== Negative-mode metabolite profile of plasma from sows with low reproductive potential at farrowing ==

Blood plasma was collected on the day of farrowing from sows classified as having low reproductive potential. Metabolites were extracted with aqueous methanol and surveyed by untargeted reversed-phase LC-MS in negative ion mode. The wider study examines how the maternal metabolome, including thiamine status, relates to placental development and offspring growth.

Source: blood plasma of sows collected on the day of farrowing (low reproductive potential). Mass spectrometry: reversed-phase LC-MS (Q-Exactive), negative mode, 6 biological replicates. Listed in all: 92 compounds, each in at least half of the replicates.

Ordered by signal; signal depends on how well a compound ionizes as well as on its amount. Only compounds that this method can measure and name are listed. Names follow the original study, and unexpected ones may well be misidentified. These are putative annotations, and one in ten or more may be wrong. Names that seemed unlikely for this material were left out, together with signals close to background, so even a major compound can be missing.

  FA 18:2
  Oleic acid
  Palmitic acid
  Myristic acid
  PI 18:0_20:4
  3-Methyl-2-oxovaleric acid
  Ursodeoxycholic acid
  LPC 16:0
  Phenylalanine
  Tryptophan
  LPC 18:0
  Phosphate
  PI 18:0_18:2
  Tyrosine
  LPC 18:2
  Chenodeoxycholic acid
  Glutamine
  Docosahexaenoic acid
  LPC 18:1
  Hypoxanthine
  PI 16:0_18:2
  Hippuric acid
  Creatinine
  PI 16:0_20:4
  Glycoursodeoxycholic acid
  Myristoleic acid
  PI 18:1_18:2
  2-Hydroxyisocaproic acid
  EPA
  LPC 20:4
  Histidine
  Capric acid
  Docosapentaenoic acid
  Heptadecanoic acid
  2-Oxobutanoic acid
  PI 18:0_20:3
  Glutamic acid
  Threonine
  p-Cresol sulfate
  Adrenic acid
  PI 16:0_18:1
  Xanthine
  Indoxyl sulfate
  LPE 20:4
  PI 18:0_18:1
  LPE 18:2
  Citric acid
  Pyroglutamic acid
  Tetradecanedioic acid
  13-HODE
  Gluconic acid
  Pentadecanoic acid
  PI 18:0_22:5
  LPE 18:0
  4-Pyridoxic acid
  Uric acid
  3-Hydroxyoctanoic acid
  Threonic acid
  Hexadecanedioic acid
  LPC 16:1
  Phenyllactic acid
  Azelaic acid
  LPE 18:1
  3-Hydroxydecanoic acid
  Dodecanedioic acid
  Succinic acid
  Indole-3-propionic acid
  9,10-DiHOME
  Indolelactic acid
  LPC 22:5
  Phenol sulfate
  LPC 20:3
  Pantothenic acid
  Sebacic acid
  LPC 18:3
  Suberic acid
  Adipic acid
  LPE 16:0
  LPC 14:0
  LPC 22:6
  PI 18:0_22:6
  LPC 17:0
  3-Hydroxydodecanoic acid
  LPE 22:6
  LPI 20:4
  PI 16:0_22:6
  LPC 20:5
  3-Hydroxymyristic acid
  Indole-3-acetic acid
  PC 16:0_20:4
  PC 18:0_20:4
  Pregnenolone sulfate

Free fatty acids lead the list, with linoleic, oleic and palmitic acid highest. Lysophosphatidylcholines and arachidonate-containing phosphatidylinositols follow. Dihydroxy bile acids annotated as ursodeoxycholic and chenodeoxycholic acid share a mass with isomers such as hyodeoxycholic acid, which is abundant in pigs, so these assignments are less certain.